Dissolved metabolites in seawater after 8-hour incubation with the octocoral Plexaura homomalla (targeted LC-MS/MS, negative mode)

Plexaura homomalla, the black sea rod, is a Caribbean octocoral that is well known as a rich natural source of prostaglandins. In this experiment, colonies were held individually for 8 h in lit tanks of 0.2 µm-filtered offshore seawater. The water was then refiltered, acidified and solid-phase extracted on PPL resin. The measured pool reflects both the colonies' releases and the seawater's own dissolved compounds.

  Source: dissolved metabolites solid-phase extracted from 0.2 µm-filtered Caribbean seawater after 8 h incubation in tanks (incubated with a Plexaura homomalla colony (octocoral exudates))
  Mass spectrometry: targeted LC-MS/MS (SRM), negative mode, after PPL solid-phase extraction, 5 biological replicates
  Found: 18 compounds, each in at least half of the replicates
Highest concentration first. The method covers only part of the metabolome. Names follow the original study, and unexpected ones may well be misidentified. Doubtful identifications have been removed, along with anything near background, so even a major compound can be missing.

1. Glucose 6-phosphate
2. 3-Methyl-2-oxobutanoic acid
3. 2-Oxoglutaric acid
4. Malic acid
5. Succinic acid
6. Citric acid; detected in 4 of 5
7. 2,3-Dihydroxypropane-1-sulfonic acid
8. Syringic acid; detected in 4 of 5
9. Glycerol 3-phosphate
10. 4-Hydroxybenzoic acid
11. Thymidine; detected in 3 of 5
12. Dihydroxyacetone phosphate; detected in 3 of 5
13. Pantothenic acid
14. 6-Phosphogluconic acid; detected in 3 of 5
15. Isethionic acid; detected in 4 of 5
16. Inosine
17. Xanthosine; detected in 4 of 5
18. 2,3-Dihydroxybenzoic acid

Glucose 6-phosphate and 3-methyl-2-oxobutanoate lead the list, followed by 2-oxoglutarate, malate, succinate and citrate. Syringic acid and glycerol 3-phosphate are among the more prominent of the remaining compounds.